# Lipids detected in human left ventricular heart tissue by positive-mode lipidomics

Freeze-dried left ventricular tissue from children with Barth syndrome and from adult non-failing donor hearts was analysed by reversed-phase liquid chromatography–mass spectrometry in positive ionization mode. In Barth syndrome, loss of the acyltransferase TAFAZZIN prevents conversion of monolysocardiolipin into mature cardiolipin, the signature phospholipid of the inner mitochondrial membrane. Names are reported for all hearts together, without amounts.

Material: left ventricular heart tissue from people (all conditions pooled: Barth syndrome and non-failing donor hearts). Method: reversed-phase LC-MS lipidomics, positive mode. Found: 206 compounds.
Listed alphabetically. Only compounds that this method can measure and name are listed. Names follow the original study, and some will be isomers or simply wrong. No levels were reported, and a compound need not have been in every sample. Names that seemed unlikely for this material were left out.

CE 16:0
CE 16:1
CE 18:0
CE 18:1
CE 18:2
CE 18:3
CE 20:3
CE 20:4
CE 20:5
CE 22:5
CE 22:6
Cer 18:1;O2/24:0
Cer 34:0;O2
Cer 34:1;O2
Cer 36:0;O2
Cer 36:1;O2
Cer 38:1;O2
Cer 40:0;O2
Cer 40:1;O2
Cer 40:2;O2
Cer 42:0;O2
Cer 42:2;O2
CL 68:4
CL 68:5
CL 68:6
CL 68:7
CL 68:8
CL 70:4
CL 70:5
CL 70:6
CL 70:7
CL 70:8
CL 70:9
CL 72:10
CL 72:5
CL 72:6
CL 72:7
CL 72:8
CL 72:9
CL 74:10
CL 74:8
CL 74:9
DG 32:0
DG 32:1
DG 32:2
DG 34:0
DG 34:1
DG 34:2
DG 34:3
DG 36:0
DG 36:1
DG 36:2
DG 36:3
DG 36:4
DG 38:1
DG 38:2
DG 38:3
DG 38:4
DG 38:5
DG 38:6
DG 40:4
DG 40:5
DG 40:6
DG 40:7
DLCL 36:2
DLCL 36:3
DLCL 36:4
Hex2Cer 34:1;O2
Hex2Cer 42:1;O2
Hex2Cer 42:2;O2
HexCer 34:1;O2
HexCer 36:1;O2
HexCer 38:1;O2
HexCer 40:1;O2
HexCer 42:1;O2
HexCer 42:2;O2
LPC 15:0
LPC 16:0
LPC 16:1
LPC 17:0
LPC 18:0
LPC 18:1
LPC 18:2
LPC 18:3
LPC 20:0
LPC 20:1
LPC 20:2
LPC 20:3
LPC 20:4
LPC 22:5
LPC 22:6
LPC O-16:0
LPC O-18:0
LPC O-18:1
LPC P-16:0
LPC P-18:0
LPC P-18:1
MLCL 54:2
MLCL 54:3
MLCL 54:4
MLCL 54:5
MLCL 54:6
MLCL 56:4
MLCL 56:5
MLCL 56:6
PC O-32:0
PC O-32:1
PC O-34:0
PC O-34:1
PC O-34:2
PC O-36:1
PC O-36:2
PC O-36:3
PC O-36:4
PC O-38:4
PC O-38:5
PC P-32:0
PC P-32:1
PC P-34:0
PC P-34:1
PC P-34:2
PC P-36:0
PC P-36:1
PC P-36:2
PC P-36:3
PC P-36:4
PC P-36:5
PC P-38:1
PC P-38:2
PC P-38:3
PC P-38:4
PC P-38:5
PC P-38:6
PC P-40:4
PC P-40:5
PC P-40:6
TG 44:0
TG 44:1
TG 44:2
TG 46:0
TG 46:1
TG 46:2
TG 46:3
TG 47:1
TG 47:2
TG 48:0
TG 48:1
TG 48:2
TG 48:3
TG 48:4
TG 49:0
TG 49:1
TG 49:2
TG 49:3
TG 50:0
TG 50:1
TG 50:2
TG 50:3
TG 50:4
TG 50:5
TG 50:6
TG 51:0
TG 51:1
TG 51:2
TG 51:3
TG 51:4
TG 52:0
TG 52:1
TG 52:2
TG 52:3
TG 52:4
TG 52:5
TG 52:6
TG 52:7
TG 53:0
TG 53:1
TG 53:2
TG 53:3
TG 53:4
TG 53:5
TG 54:0
TG 54:1
TG 54:2
TG 54:3
TG 54:4
TG 54:5
TG 54:6
TG 54:7
TG 54:8
TG 55:0
TG 55:1
TG 55:2
TG 55:3
TG 55:4
TG 55:5
TG 55:6
TG 56:0
TG 56:1
TG 56:2
TG 56:3
TG 56:4
TG 56:5
TG 56:6
TG 56:7
TG 56:8
TG 56:9

Besides triacylglycerols, diacylglycerols, ceramides, hexosylceramides and ether-linked phosphatidylcholines, the list includes cardiolipins together with monolysocardiolipins and dilysocardiolipins, the remodelling intermediates that build up when TAFAZZIN is defective. Because diseased and control hearts are pooled, the presence of these intermediates cannot be assigned to either group here. Cholesteryl esters may partly come from blood lipoproteins held in the tissue.